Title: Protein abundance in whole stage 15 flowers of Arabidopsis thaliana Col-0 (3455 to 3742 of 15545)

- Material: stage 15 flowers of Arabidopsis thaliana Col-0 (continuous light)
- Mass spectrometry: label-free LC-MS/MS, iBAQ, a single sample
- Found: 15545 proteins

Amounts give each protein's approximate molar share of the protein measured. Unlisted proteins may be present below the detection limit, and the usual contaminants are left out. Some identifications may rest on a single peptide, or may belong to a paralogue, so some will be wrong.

gene_name	accession	protein	amount (ppm)
MCM5	O80786	DNA replication licensing factor MCM5	39
GBF1	P42774	G-box-binding factor 1	39
4CLL5	Q84P21	Peroxisomal OPC-8:0-CoA ligase 1	39
HISN2	O82768	Histidine biosynthesis bifunctional protein hisIE, chloroplastic	39
WAV2	Q8RXP6	Alpha/beta hydrolase domain-containing protein WAV2	39
AAP1	Q42400	Amino acid permease 1	39
ISPE	O81014	4-diphosphocytidyl-2-C-methyl-D-erythritol kinase, chloroplastic	39
MES2	O80476	Methylesterase 2	39
EHD1	Q94CF0	EH domain-containing protein 1	39
At4g18440	AT4G18440	Adenylosuccinate lyase	39
VPS11	Q9SJ40	Vacuolar protein-sorting-associated protein 11 homolog	39
XCT	Q8H110	Protein XAP5 CIRCADIAN TIMEKEEPER	39
At3g58660	AT3G58660	(thale cress) hypothetical protein	39
At3g23450	AT3G23450	Uncharacterized protein At3g23450	39
SVR3	F4K410	Putative elongation factor TypA-like SVR3, chloroplastic	39
AHL10	O22812	AT-hook motif nuclear-localized protein 10	39
At2g01600	Q8LBH2	Putative clathrin assembly protein At2g01600	39
SYNC3	Q9SSK1	Asparagine--tRNA ligase, cytoplasmic 3	39
SG1	Q9LS48	protein SLOW GREEN 1, chloroplastic	39
GMII	Q9LFR0	Alpha-mannosidase 2	39
At1g69340	AT1G69340	(thale cress) hypothetical protein	39
RABG3C	Q9LW76	Ras-related protein RABG3c	39
CPSF160	Q9FGR0	Cleavage and polyadenylation specificity factor subunit 1	39
AT5G35430	AT5G35430		39
At1g55890	Q9LG23	Small ribosomal subunit protein mS78 (rPPR3a)	39
CAR7	Q9SSL1	Protein C2-DOMAIN ABA-RELATED 7	39
UBC1	P25865	Ubiquitin-conjugating enzyme E2 1	39
At1g78040	AT1G78040	Pollen Ole e 1 allergen and extensin family protein	39
PNSB2	Q94AQ8	Photosynthetic NDH subunit of subcomplex B 2, chloroplastic	39
AGD8	Q8H100	Probable ADP-ribosylation factor GTPase-activating protein AGD8	39
IMPL1	Q94F00	Phosphatase IMPL1, chloroplastic	39
At4g08025	AT4G08025	ECA1 gametogenesis family protein (DUF784)	39
ASA2	P32069	Anthranilate synthase alpha subunit 2, chloroplastic	39
At2g31060	AT2G31060	Putative GTP-binding protein	39
SF1	Q9LU44	Splicing factor-like protein 1	39
At5g47840	Q9FIJ7	Adenylate kinase 2, chloroplastic	39
At3g60810	AT3G60810	(thale cress) hypothetical protein	39
RPL10AC	P59231	Large ribosomal subunit protein uL1x	39
DEX1	F4IYM4	Protein DEFECTIVE IN EXINE FORMATION 1	39
At1g66130	AT1G66130	NAD(P)-binding Rossmann-fold superfamily protein	39
At5g02740	AT5G02740	Uncharacterized protein At5g02740	39
VPS32.2	Q9SZE4	Vacuolar protein sorting-associated protein 32 homolog 2	38
At3g28770	AT3G28770	Transmembrane protein, putative (DUF1216)	38
WDR5A	Q9M2Z2	COMPASS-like H3K4 histone methylase component WDR5A	38
SEC6	Q94AI6	Exocyst complex component SEC6	38
AT1G64370	AT1G64370		38
At3g53650	Q9LFF6	Histone H2B.8	38
At1g68300	AT1G68300	(thale cress) hypothetical protein	38
At1g80500	AT1G80500	Trafficking protein particle complex subunit 2	38
At5g13350	AT5G13350	(thale cress) hypothetical protein	38
FLN2	F4I0K2	Fructokinase-like 2, chloroplastic	38
FLA14	Q9LTW9	Fasciclin-like arabinogalactan protein 14	38
MSSP2	Q8LPQ8	Monosaccharide-sensing protein 2	38
CKL2	Q9CAI5	Casein kinase 1-like protein 2	38
CJD1	Q93WG3	Protein CHLOROPLAST J-LIKE DOMAIN 1, chloroplastic	38
PVA42	Q8VYN2	Vesicle-associated protein 4-2	38
FAHD1	Q93ZE5	Oxaloacetate tautomerase FAHD1, mitochondrial	38
REM1.4	Q9FFA5	Remorin 1.4	38
At5g24260	AT5G24260	At5g24260	38
PAS1	Q7DMA9	Peptidyl-prolyl cis-trans isomerase PASTICCINO1	38
At1g27530	Q9SXC8	Ubiquitin-fold modifier-conjugating enzyme 1	38
IWS1	F4ICK8	Protein IWS1 homolog 1	38
At3g28720	AT3G28720	(thale cress) hypothetical protein	38
AT4G30996	AT4G30996		38
At5g37475	AT5G37475	Eukaryotic translation initiation factor 3 subunit J	38
PKP3	Q93Z53	Plastidial pyruvate kinase 3, chloroplastic	38
At1g22510	AT1G22510	E3 ubiquitin-protein ligase RNF170	38
IMPA4	O80480	Importin subunit alpha-4	38
At3g59020	F4J738	Importin beta-like SAD2 homolog	38
CML49	Q8W4L0	Probable calcium-binding protein CML49	38
At3g12345	AT3G12345	(thale cress) hypothetical protein	38
ERDJ2B	F4JIN3	DnaJ protein ERDJ2B	38
PME51	Q9LXD9	Probable pectinesterase/pectinesterase inhibitor 51	38
At2g27140	AT2G27140	At2g27140	38
PMP	AT3G24160		38
CARK1	Q9LUT0	Receptor-like cytoplasmic kinase 1	38
APP2	Q8RY11	Aminopeptidase P2	38
TATA	Q9LKU2	Sec-independent protein translocase protein TATA, chloroplastic	38
At3g17770	AT3G17770	At3g17770	38
IMPA3	O04294	Importin subunit alpha-3	38
FIM5	Q9FKI0	Fimbrin-5	38
PAP17	Q9SCX8	Purple acid phosphatase 17	38
CRRSP18	Q9LRM1	Cysteine-rich repeat secretory protein 18	38
CML28	Q9SRP7	Probable calcium-binding protein CML28	38
At1g18720	AT1G18720	At1g18720/F6A14_17	38
DEGP9	Q9FL12	Protease Do-like 9	38
At1g15470	AT1G15470	Serine-threonine kinase receptor-associated protein	38
At5g67150	AT5G67150	HXXXD-type acyl-transferase family protein	38
At3g07170	AT3G07170	AT3G07170 protein	38
At1g22430	Q9SK86	Alcohol dehydrogenase-like 1	38
G6PD1	Q43727	Glucose-6-phosphate 1-dehydrogenase 1, chloroplastic	38
DRP2A	Q9SE83	Dynamin-2A	38
PVA22	B9DHD7	Vesicle-associated protein 2-2	38
At4g38890	Q9T0J6	tRNA-dihydrouridine(47) synthase [NAD(P)(+)]-like	38
SBT5.4	F4JXC5	Subtilisin-like protease SBT5.4	38
At2g47010	AT2G47010	Calcium/calcium/calmodulin-dependent Serine/Threonine-kinase	38
CSN8	P43255	COP9 signalosome complex subunit 8	38
OTU1	Q8LG98	OVARIAN TUMOR DOMAIN-containing deubiquitinating enzyme 1	38
SRK2A	P43291	Serine/threonine-protein kinase SRK2A	38
At3g21215	AT3G21215	RRM domain-containing protein	38
At3g59780	AT3G59780	Rhodanese/Cell cycle control phosphatase superfamily protein	37
SEC5A	Q8S3U9	Exocyst complex component SEC5A	37
At5g24690	AT5G24690	Uncharacterized protein At5g24690	37
At1g12070	AT1G12070	At1g12070	37
At5g65840	AT5G65840	Thioredoxin superfamily protein	37
At4g11175	O82499	Translation initiation factor IF-1, chloroplastic	37
NUDT16	Q9LHK1	Nudix hydrolase 16, mitochondrial	37
LPCAT1	F4IDU4	Lysophospholipid acyltransferase 1	37
DOF2.4	O80928	Dof zinc finger protein DOF2.4	37
At1g11820	O65399	Glucan endo-1,3-beta-glucosidase 1	37
At2g35790	AT2G35790	(thale cress) hypothetical protein	37
SPS2	Q9FY54	Probable sucrose-phosphate synthase 2	37
VCL1	Q93VQ0	Protein VACUOLELESS1	37
At5g56590	Q9FJU9	Glucan endo-1,3-beta-glucosidase 13	37
OVA2	Q8RXK8	Isoleucine--tRNA ligase, chloroplastic/mitochondrial	37
CXE5	Q9FX94	Probable carboxylesterase 5	37
NPF2.11	Q9LV10	Protein NRT1/ PTR FAMILY 2.11	37
AT3G09980	AT3G09980		37
TIC214	P56785	Protein TIC 214	37
ABCB2	Q8LPK2	ABC transporter B family member 2	37
At1g10310	Q9SY73	NADPH-dependent pterin aldehyde reductase	37
GT-2	Q39117	Trihelix transcription factor GT-2	37
At3g26960	AT3G26960	Pollen Ole e 1 allergen and extensin family protein	37
HISN7	Q6NPM8	Bifunctional phosphatase IMPL2, chloroplastic	37
At5g03905	Q8LCY2	Iron-sulfur assembly protein IscA-like 2, mitochondrial	37
At3g62560	AT3G62560	small monomeric GTPase	37
GAMMACAL2	Q9SMN1	Gamma carbonic anhydrase-like 2, mitochondrial	37
ATTI2	O22866	Defensin-like protein 193	37
At4g22285	AT4G22285	Ubiquitin C-terminal hydrolases superfamily protein	37
RPL2-N	P93311	Large ribosomal subunit protein uL2mz, N-terminal part	37
At1g51250	AT1G51250	Uncharacterized protein	37
FLN1	Q9M394	Fructokinase-like 1, chloroplastic	37
At5g18550	Q6NPN3	Zinc finger CCCH domain-containing protein 58	37
MSI3	O22469	WD-40 repeat-containing protein MSI3	37
D2HGDH	O23240	D-2-hydroxyglutarate dehydrogenase, mitochondrial	37
UGT90A1	Q9ZVX4	UDP-glycosyltransferase 90A1	37
At3g17930	AT3G17930	DAC	37
AGD7	O80925	ADP-ribosylation factor GTPase-activating protein AGD7	37
At4g01870	AT4G01870	TolB protein-like protein	37
FUC1	Q8GW72	Alpha-L-fucosidase 1	37
MUCI21	Q9SS43	Xylan glycosyltransferase MUCI21	37
At5g64816	Q8L8Q8	Uncharacterized protein At5g64816	37
ABCG36	Q9XIE2	ABC transporter G family member 36	37
VIP2	Q84WW3	Inositol hexakisphosphate and diphosphoinositol-pentakisphosphate kinase VIP2	37
ABCI21	Q9XF19	ABC transporter I family member 21	37
At3g62010	AT3G62010	Metal ion-binding protein	37
KEA1	Q9ZTZ7	K(+) efflux antiporter 1, chloroplastic	37
At4g28780	Q9SVU5	GDSL esterase/lipase At4g28780	37
CDC5	P92948	Cell division cycle 5-like protein	37
HHL1	Q8LDL0	Protein HHL1, chloroplastic	37
At3g04930	Q9CAV7	Probable transcription factor At3g04930	37
At2g23090	O64818	Uncharacterized protein At2g23090	37
At5g64270	AT5G64270	Nuclear protein-like	37
At1g80930	AT1G80930	At1g80930/F23A5_23	37
OVA1	Q9M2T9	Methionine--tRNA ligase, chloroplastic/mitochondrial	37
TCP3	Q9MAH8	Transcription factor TCP3	37
MTV1	Q9C5H4	Protein MODIFIED TRANSPORT TO THE VACUOLE 1	37
SH3P1	Q9C865	SH3 domain-containing protein 1	37
At1g50920	Q9C6I8	Nucleolar GTP-binding protein 1	37
CLC-C	Q96282	Chloride channel protein CLC-c	37
RH5	Q9C551	DEAD-box ATP-dependent RNA helicase 5	37
CYP71B26	Q9LTL0	Cytochrome P450 71B26	37
PXN	O04200	Peroxisomal nicotinamide adenine dinucleotide carrier	37
CIP1	F4JZY1	COP1-interactive protein 1	36
MCM4	Q0WVF5	DNA replication licensing factor MCM4	36
At5g16730	Q9LFE4	WEB family protein At5g16730, chloroplastic	36
CBSDUF6	Q8VZI2	DUF21 domain-containing protein At4g33700	36
PRDA1	Q1H5E9	Protein PEP-RELATED DEVELOPMENT ARRESTED 1, chloroplastic	36
CML25	Q9FYK2	Probable calcium-binding protein CML25	36
GRI	Q9LNN7	Protein GRIM REAPER	36
ATP1	Q9LU63	Probable pterin-4-alpha-carbinolamine dehydratase, chloroplastic	36
BSK7	F4I3M3	Serine/threonine-protein kinase BSK7	36
AIG2C	Q9MBH1	Protein AIG2 C	36
ACO4	Q06588	1-aminocyclopropane-1-carboxylate oxidase 4	36
PAB	Q94JY0	Protein IN CHLOROPLAST ATPASE BIOGENESIS, chloroplastic	36
RP1	O49562	Pyruvate, phosphate dikinase regulatory protein 1, chloroplastic	36
EXPB5	Q9M203	Expansin-B5	36
PEP	Q9SZH4	RNA-binding KH domain-containing protein PEPPER	36
CURT1D	Q8LDD3	Protein CURVATURE THYLAKOID 1D, chloroplastic	36
LFR	Q9LS90	Armadillo repeat-containing protein LFR	36
ENODL1	Q9FN39	Early nodulin-like protein 1	36
DBR1	Q94K01	Lariat debranching enzyme	36
CML35	P30188	Probable calcium-binding protein CML35	36
At2g21820	AT2G21820	At2g21820	36
CPSF100	Q9LKF9	Cleavage and polyadenylation specificity factor subunit 2	36
At4g10140	AT4G10140	(thale cress) hypothetical protein	36
S-ACP-DES5	Q9M879	Stearoyl-[acyl-carrier-protein] 9-desaturase 5, chloroplastic	36
AT3G11990	AT3G11990		36
At2g44210	AT2G44210	At2g44210/F4I1.2	36
CK1	Q9M9H6	Probable choline kinase 1	36
CBSCBSPB3	Q9LF97	CBS domain-containing protein CBSCBSPB3	36
At4g02480	AT4G02480	Uncharacterized protein At4g02480	36
BUB3.1	Q9LJN8	Mitotic checkpoint protein BUB3.1	36
WSD1	Q93ZR6	Wax ester synthase/diacylglycerol acyltransferase 1	36
At5g64790	AT5G64790	glucan endo-1,3-beta-D-glucosidase	36
At5g48335	AT5G48335	At5g48335	36
At5g03430	AT5G03430	FAD synthase	36
At2g02570	AT2G02570	Nucleic acid binding/RNA binding protein	36
CYP97C1	Q6TBX7	Carotene epsilon-monooxygenase, chloroplastic	36
VLN5	Q9LVC6	Villin-5	36
CDKC-2	Q8W4P1	Cyclin-dependent kinase C-2	36
MSRB3	Q9M0Z6	Peptide methionine sulfoxide reductase B3	36
At5g61820	AT5G61820	Stress up-regulated Nod 19 protein	36
At3g03080	AT3G03080	2-alkenal reductase [NAD(P)(+)]	36
URH2	Q8LAC4	Probable uridine nucleosidase 2	36
At3g51130	Q9SD33	PHAF1 protein At3g51130	36
At2g04410	AT2G04410	RPM1-interacting protein 4 (RIN4) family protein	36
At1g21090	AT1G21090	(thale cress) hypothetical protein	36
PME4	O80722	Pectinesterase 4	36
RGTA1	Q8VYB7	Geranylgeranyl transferase type-2 subunit alpha 1	36
At5g18400	Q8L7Z3	Anamorsin homolog	36
NUP93A	O22224	Nuclear pore complex protein NUP93A	36
At4g01130	Q9M153	GDSL esterase/lipase At4g01130	36
At1g15200	AT1G15200	Pinin/SDK/MemA protein domain-containing protein	36
AT3G42850	AT3G42850		36
At5g38890	AT5G38890	At5g38890	36
At4g40042	AT4G40042	Signal peptidase complex subunit 1	36
At4g38930	AT4G38930	Ubiquitin fusion degradation UFD1 family protein	36
CML26	Q9C9U8	Probable calcium-binding protein CML26	36
GSTU7	Q9ZW24	Glutathione S-transferase U7	36
At4g23860	AT4G23860	PHD finger protein-like protein	36
RZ1C	Q8RWN5	Glycine-rich RNA-binding protein RZ1C	36
XTH6	Q8LF99	Probable xyloglucan endotransglucosylase/hydrolase protein 6	36
AIR3	Q9ZSP5	Subtilisin-like protease SBT5.3	36
GTE4	Q9LNC4	Transcription factor GTE4	36
CBP20	Q9XFD1	Nuclear cap-binding protein subunit 2	36
REP	Q8LLD4	Rab escort protein 1	35
RSZ22A	Q9SJA6	Serine/arginine-rich splicing factor RSZ22A	35
At5g62210	AT5G62210	Embryo-specific protein 3	35
NUP58	Q8RWH9	Nuclear pore complex protein NUP58	35
ACLA-2	O22718	ATP-citrate synthase alpha chain protein 2	35
At1g80030	AT1G80030	AT1G80030 protein	35
At3g19950	Q8LPN7	E3 ubiquitin-protein ligase RING1-like	35
GAUT7	Q9ZVI7	Probable galacturonosyltransferase 7	35
At1g02335	Q9FZ27	Germin-like protein subfamily 2 member 2	35
ACA9	Q9LU41	Calcium-transporting ATPase 9, plasma membrane-type	35
RDL2	Q9LT77	Probable cysteine protease RDL2	35
GLL23	Q8W4H8	Inactive GDSL esterase/lipase-like protein 23	35
GNA1	Q9LFU9	Glucosamine 6-phosphate N-acetyltransferase	35
rps2	P56797	Small ribosomal subunit protein uS2c	35
VAMP727	Q9M376	Vesicle-associated membrane protein 727	35
FLU	Q940U6	Protein FLUORESCENT IN BLUE LIGHT, chloroplastic	35
At5g14260	AT5G14260	Uncharacterized protein At5g14260	35
At2g31410	AT2G31410	Coiled-coil domain-containing protein 86	35
At1g26460	Q9FZD1	Pentatricopeptide repeat-containing protein At1g26460, mitochondrial	35
At3g44380	AT3G44380	Water stress and hypersensitive response domain-containing protein	35
TEB	O22940	Protein TEEBE	35
At4g15545	Q93W28	Uncharacterized protein At4g15545	35
PER52	Q9FLC0	Peroxidase 52	35
CSLG3	Q0WVN5	Cellulose synthase-like protein G3	35
TRM112B	Q9C9R3	Multifunctional methyltransferase subunit TRM112 homolog B	35
ORP3B	Q9SR33	Oxysterol-binding protein-related protein 3B	35
At5g15610	AT5G15610	Uncharacterized protein At5g15610	35
UXS4	Q8S8T4	UDP-glucuronic acid decarboxylase 4	35
RNJ	Q84W56	Ribonuclease J	35
CHR11	Q8RWY3	ISWI chromatin-remodeling complex ATPase CHR11	35
COQ3	O49354	Ubiquinone biosynthesis O-methyltransferase, mitochondrial	35
At3g24360	Q9LK08	3-hydroxyisobutyryl-CoA hydrolase-like protein 4, mitochondrial	35
At3g62370	AT3G62370	AT3G62370 protein	35
At3g04010	AT3G04010	glucan endo-1,3-beta-D-glucosidase	35
ENODL6	Q4PSZ8	Early nodulin-like protein 6	35
At3g19340	AT3G19340	Aminopeptidase (DUF3754)	35
At4g35850	Q8VYR5	Pentatricopeptide repeat-containing protein At4g35850, mitochondrial	35
ILL1	P54969	IAA-amino acid hydrolase ILR1-like 1	35
PME18	Q1JPL7	Pectinesterase/pectinesterase inhibitor 18	35
RTNLB8	Q9SS37	Reticulon-like protein B8	35
NUP54	Q8GYF7	Nuclear pore complex protein NUP54	35
AT3G56430	AT3G56430		35
PTAC5	A1A6M1	Protein disulfide isomerase pTAC5, chloroplastic	35
INVB	Q9SW48	Probable alkaline/neutral invertase B	35
At5g19050	AT5G19050	Uncharacterized protein	35
At3g17300	AT3G17300	(thale cress) hypothetical protein	35
QCT	Q84WV9	Glutaminyl-peptide cyclotransferase	35
CYP75B1	Q9SD85	Flavonoid 3'-monooxygenase	35
XXT5	Q9CA75	Probable xyloglucan 6-xylosyltransferase 5	35
AAPT1	O82567	Choline/ethanolaminephosphotransferase 1	35
At1g10510	AT1G10510	Emb2004	35
MTACP1	P53665	Acyl carrier protein 1, mitochondrial	35
NQR	Q9LK88	NADPH:quinone oxidoreductase	35
EXO84B	Q9LTB0	Exocyst complex component EXO84B	35
At5g48220	AT5G48220	indole-3-glycerol-phosphate synthase	35
At5g01390	AT5G01390	J domain-containing protein	35
RPL28	O22795	Large ribosomal subunit protein bL28c	35
At1g30880	AT1G30880	Uncharacterized protein	35
PPCS1	Q8GXR5	Phosphopantothenate--cysteine ligase 1	35
LWD1	Q9LPV9	WD repeat-containing protein LWD1	35
At3g51140	AT3G51140	DnaJ (DUF3353)	35
MIF2	Q9LJW5	Mini zinc finger protein 2	35